== Extracellular metabolites in apical and basolateral medium of a human corneal epithelium-on-a-chip, with and without cells ==

HCE-T, an immortalized human corneal epithelial cell line, was grown for 7 days on a porous membrane between the upper (apical) and lower (basolateral) channels of a PDMS microfluidic chip, where it forms a polarized barrier. After a fresh medium change, medium from both channels was collected over 48 hours. A chamber on the same device without cells provides the reference. Comparing the four compartments shows which medium compounds the cells take up and which they release, and on which side of the barrier.

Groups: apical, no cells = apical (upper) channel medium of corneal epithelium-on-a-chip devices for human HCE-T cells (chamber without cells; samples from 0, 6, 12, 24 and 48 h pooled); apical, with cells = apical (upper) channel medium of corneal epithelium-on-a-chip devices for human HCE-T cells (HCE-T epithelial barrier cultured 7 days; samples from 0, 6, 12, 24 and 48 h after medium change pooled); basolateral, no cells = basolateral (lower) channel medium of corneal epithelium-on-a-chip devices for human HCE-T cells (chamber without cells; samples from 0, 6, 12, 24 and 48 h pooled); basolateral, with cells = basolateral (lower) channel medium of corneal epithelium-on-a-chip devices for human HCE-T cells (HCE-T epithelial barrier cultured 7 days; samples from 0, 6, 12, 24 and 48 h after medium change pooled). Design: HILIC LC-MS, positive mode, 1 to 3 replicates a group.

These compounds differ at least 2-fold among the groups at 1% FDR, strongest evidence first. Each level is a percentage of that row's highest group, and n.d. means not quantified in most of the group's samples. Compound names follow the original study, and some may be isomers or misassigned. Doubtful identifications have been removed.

S-Sulfocysteine: apical, no cells = 100, apical, with cells = 6, basolateral, no cells = 94, basolateral, with cells = 21; CAR 5:0;O2: apical, no cells = 100, apical, with cells = 19, basolateral, no cells = 39, basolateral, with cells = 13; N2,N2-Dimethylguanosine: apical, no cells = 15, apical, with cells = 100, basolateral, no cells = 15, basolateral, with cells = 55; Hypoxanthine: apical, no cells = 100, apical, with cells = 13, basolateral, no cells = 94, basolateral, with cells = 29; Aspartic acid: apical, no cells = 85, apical, with cells = 20, basolateral, no cells = 100, basolateral, with cells = 30; 7-Methylguanine: apical, no cells = 17, apical, with cells = 100, basolateral, no cells = 19, basolateral, with cells = 73; N-Acetylserine: apical, no cells = 22, apical, with cells = 100, basolateral, no cells = 20, basolateral, with cells = 65; Asparagine: apical, no cells = 96, apical, with cells = 17, basolateral, no cells = 100, basolateral, with cells = 33; Adenosine: apical, no cells = 12, apical, with cells = 100, basolateral, no cells = 9, basolateral, with cells = 14; 1-Methylguanosine: apical, no cells = 24, apical, with cells = 100, basolateral, no cells = 22, basolateral, with cells = 58; Cystine: apical, no cells = 100, apical, with cells = 21, basolateral, no cells = 75, basolateral, with cells = 28; 1-Methyladenosine: apical, no cells = 24, apical, with cells = 100, basolateral, no cells = 19, basolateral, with cells = 53; Pyroglutamic acid: apical, no cells = 28, apical, with cells = 100, basolateral, no cells = 34, basolateral, with cells = 74; N-Acetylarginine: apical, no cells = 100, apical, with cells = 30, basolateral, no cells = 99, basolateral, with cells = 41; Serine: apical, no cells = 93, apical, with cells = 34, basolateral, no cells = 100, basolateral, with cells = 44; Pseudouridine: apical, no cells = 36, apical, with cells = 100, basolateral, no cells = 37, basolateral, with cells = 64; CAR 18:1: apical, no cells = 84, apical, with cells = 38, basolateral, no cells = 100, basolateral, with cells = 58; CAR 10:0: apical, no cells = 45, apical, with cells = 100, basolateral, no cells = 70, basolateral, with cells = 62; Glutamine: apical, no cells = 94, apical, with cells = 46, basolateral, no cells = 100, basolateral, with cells = 55.
Leucine: apical, no cells = 100, apical, with cells = 49, basolateral, no cells = 95, basolateral, with cells = 57; Thymine: apical, no cells = 40, apical, with cells = 100, basolateral, no cells = 41, basolateral, with cells = 69; Glutamic acid: apical, no cells = 87, apical, with cells = 48, basolateral, no cells = 100, basolateral, with cells = 68.

Amino acids such as serine, asparagine, aspartate, glutamine and glutamate, together with cystine, S-sulfocysteine and hypoxanthine, are lower in medium that was exposed to cells, most strongly on the apical side where the cells sit. Modified nucleosides and bases from RNA turnover (1-methylguanosine, N2,N2-dimethylguanosine, 1-methyladenosine, pseudouridine, 7-methylguanine) peak in apical medium with cells and are intermediate on the basolateral side. Each sample pools time points from 0 to 48 hours, including the fresh-medium start, so the differences are averages over the whole collection period.